**Cer 32:1;O2**

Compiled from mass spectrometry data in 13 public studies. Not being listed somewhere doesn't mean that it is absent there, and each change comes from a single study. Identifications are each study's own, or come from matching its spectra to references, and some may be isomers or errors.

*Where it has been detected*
  blood plasma (Homo sapiens)  3 studies
  skin fibroblasts (Homo sapiens)  1 study
  breast milk (Homo sapiens)  1 study
  corneal epithelial cells (Homo sapiens)  1 study
  corneal epithelial cells (Homo sapiens with Panax notoginseng)  1 study
  blood serum (Homo sapiens)  1 study
  Ramos cells (Homo sapiens)  1 study
  feces (Homo sapiens)  1 study
  esophageal squamous cell carcinoma cells (Homo sapiens)  1 study
  C2C12 cells (Mus musculus)  1 study
  epididymal white adipose tissue (Mus musculus)  1 study
  skeletal muscle (Mus musculus)  1 study
  blood serum (Mus musculus)  1 study
  visceral white adipose tissue (Mus musculus)  1 study
  embryonic stem cells (Mus musculus)  1 study

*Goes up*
  high-fat diet vs standard diet, wild type, in blood serum of adult male C57BL/6J mice: 7.1-fold (n=4)
  high-fat diet vs standard diet, NQO1 transgenic, in blood serum of adult male C57BL/6J mice: 6.3-fold (n=5)
  high-fat diet vs standard diet, wild type, in epididymal white adipose tissue of adult male C57BL/6J mice: 6.2-fold (n=5)
  BCR knockout vs wild type, both with oligomycin (1 µM overnight), in human Ramos Burkitt lymphoma cells: 1.8-fold (n=4)
  high-fat diet vs standard diet, wild type, in skeletal muscle of adult male C57BL/6J mice: 9.8-fold (n=5)
  high-fat diet vs standard diet, NQO1 transgenic, in skeletal muscle of adult male C57BL/6J mice: 10-fold (n=5)
  high-fat diet vs standard diet, wild type, in visceral white adipose tissue of adult male C57BL/6J mice: 9-fold (n=5)
  high-fat diet vs standard diet, NQO1 transgenic, in visceral white adipose tissue of adult male C57BL/6J mice: 11-fold (n=5)